# Lipid species in extracellular vesicles of Bacillus cereus AH187 grown in defined MOD medium (positive-mode LC-MS/MS)

Extracellular vesicles were pelleted by ultracentrifugation from cell-free culture supernatants of Bacillus cereus strain AH187 after 9 h of growth in MOD, a defined, nutrient-limited medium, and their lipids were extracted in isopropanol. Bacterial vesicles bud from the cell envelope, so their membranes carry lipids made by the bacterium. In Bacillus these include phosphatidylglycerol, phosphatidylethanolamine, cardiolipin and glucosylated diacylglycerols, built largely from branched odd-chain fatty acids.

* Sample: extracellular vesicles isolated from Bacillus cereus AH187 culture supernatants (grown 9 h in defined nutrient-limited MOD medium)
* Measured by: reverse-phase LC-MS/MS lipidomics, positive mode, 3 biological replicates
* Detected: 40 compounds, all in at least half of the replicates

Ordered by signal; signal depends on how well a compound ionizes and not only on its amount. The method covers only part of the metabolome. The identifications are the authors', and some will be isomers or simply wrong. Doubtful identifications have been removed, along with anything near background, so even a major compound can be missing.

Rank,Name
1,DG 15:0_17:0
2,DG 15:0_16:0
3,DG 15:0_16:1
4,DG 30:0
5,DG 31:0
6,DG 29:0
7,DG 15:0_17:1
8,PG 15:0_17:0
9,DG 32:1
10,DG 33:0
11,DG 13:0_15:0
12,DGDG 15:0_17:0
13,PG 15:0_16:0
14,PE 15:0_17:0
15,PG 13:0_17:0
16,DG 30:1
17,PE 15:0_16:0
18,PE 13:0_16:0
19,DGDG 15:0_16:0
20,PG 13:0_16:0
21,DG 33:1
22,DG 17:0_17:0
23,PG 13:0_15:0
24,PE 13:0_15:0
25,PE 30:0
26,PE 33:0
27,PE 15:0_16:1
28,DG 32:0
29,PG 15:0_16:1
30,PE 31:0
31,PE 32:1
32,CL 30:0_31:0
33,CL 30:0_32:0
34,CL 29:0_30:0
35,PG 32:1
36,PE 30:1
37,CL 29:0_31:0
38,CL 28:0_30:0
39,PG 30:1
40,CL 28:0_29:0

Nearly every species carries odd-numbered acyl chains (13:0, 15:0, 17:0), which fits the branched-chain fatty acids typical of Bacillus membranes; the LC-MS annotation gives chain length only, not iso versus anteiso branching. Diacylglycerols lead the list in this positive-ion measurement, but signal strength differs between lipid classes, and some diacylglycerol signal may come from phospholipids or glycolipids that lost their head group in the ion source. Phosphatidylglycerol, phosphatidylethanolamine, diglucosyl-diacylglycerol and several cardiolipins also appear.